# MGMG 18:2

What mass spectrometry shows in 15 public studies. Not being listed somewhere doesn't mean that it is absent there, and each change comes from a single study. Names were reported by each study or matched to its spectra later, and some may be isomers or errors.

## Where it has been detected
- leaf (Camellia sinensis): 2 studies
- leaf (Arrhenatherum elatius): 1 study
- leaf (Bromus erectus): 1 study
- cultured cells (Chromochloris zofingiensis): 1 study
- root (Cucurbita pepo): 1 study
- leaf (Epimedium brevicornu): 1 study
- leaf (Epimedium brevicornu with Aspergillus cristatus): 1 study
- leaf (Festuca rubra): 1 study
- leaf (Galium mollugo): 1 study
- fine root (Galium mollugo): 1 study
- leaf (Geranium pratense): 1 study
- fine root (Geranium pratense): 1 study
- leaf (Lathyrus pratensis): 1 study
- fine root (Lathyrus pratensis): 1 study
- leaf (Lotus corniculatus): 1 study
- fine root (Lotus corniculatus): 1 study
- root (Medicago sativa): 1 study
- leaf (Medicago sativa): 1 study
- leaf (Medicago x varia): 1 study
- fine root (Medicago x varia): 1 study
- leaf (Nicotiana benthamiana): 1 study
- root (Nicotiana tabacum): 1 study
- leaf (Osmanthus fragrans): 1 study
- rhizome (Paris fargesii): 1 study
- rhizome (Paris forrestii): 1 study
- rhizome (Paris polyphylla): 1 study
- rhizome (Paris polyphylla var. yunnanensis): 1 study
- leaf (Plantago lanceolata): 1 study
- fine root (Plantago lanceolata): 1 study
- leaf (Plantago media): 1 study
- fine root (Plantago media): 1 study
- leaf (Prunella vulgaris): 1 study
- fine root (Prunella vulgaris): 1 study
- fine root (Ranunculus acris): 1 study
- shoot (Solanum tuberosum): 1 study
- leaf (Taraxacum officinale): 1 study
- fine root (Taraxacum officinale): 1 study
- leaf (Trisetum flavescens): 1 study
- fine root (Trisetum flavescens): 1 study
- leaf (Vicia cracca): 1 study
- fine root (Vicia cracca): 1 study
- leaf (Zea mays): 1 study

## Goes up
- October (5 °C soil, cold acclimation) vs September (20 °C soil), cv. Blue Moon, in roots of field-grown Medicago sativa (alfalfa) on saline-alkali soil: 2.9× (n=4)
- October (5 °C soil, cold acclimation) vs September (20 °C soil), cv. Zhaodong, in roots of field-grown Medicago sativa (alfalfa) on saline-alkali soil: 5.8× (n=4)
- hydrogen-rich water vs water, both with 200 mM NaCl (1 day), in roots of Cucurbita pepo cv. Xinhu 105 seedlings: 3.7× (n=3)

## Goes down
- cv. Zhaodong vs cv. Blue Moon, September (20 °C soil), in roots of field-grown Medicago sativa (alfalfa) on saline-alkali soil: 2.3× (n=4)
- chemical plus bio-organic fertilizer vs chemical fertilizer alone, in roots of Nicotiana tabacum plants grown in rhizoboxes: 2.4× (n=3)
- chemical plus organic fertilizer vs chemical fertilizer alone, in roots of Nicotiana tabacum plants grown in rhizoboxes: 1.6× (n=3)
- 200 mM NaCl vs water (1 day), in roots of Cucurbita pepo cv. Xinhu 105 seedlings: 11× (n=3)

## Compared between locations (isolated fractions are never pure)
- leaf vs fine root, in Festuca rubra: 2.2× higher (n=21)
- leaf vs fine root, in Plantago lanceolata: 2.9× lower (n=34)
- leaf vs fine root, in Plantago media: 4.3× lower (n=32)
- leaf vs fine root, in Ranunculus acris: 2.4× lower (n=19)